== TG 22:6_32:1 ==

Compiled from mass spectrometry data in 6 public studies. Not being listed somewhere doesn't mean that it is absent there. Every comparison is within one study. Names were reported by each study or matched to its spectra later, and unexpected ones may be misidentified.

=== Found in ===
  786-O xenograft tumor (Homo sapiens with Mus musculus): 1 study
  blood serum (Homo sapiens): 1 study
  blood plasma (Homo sapiens): 1 study
  breast cancer cell lines (Homo sapiens): 1 study
  EO771 cells (Mus musculus): 1 study
  blubber (Tursiops truncatus): 1 study

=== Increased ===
  palmitoleic acid (5 µM, 2 days) vs DMSO [mouse EO771 breast cancer cells]: 4.4× (n=3)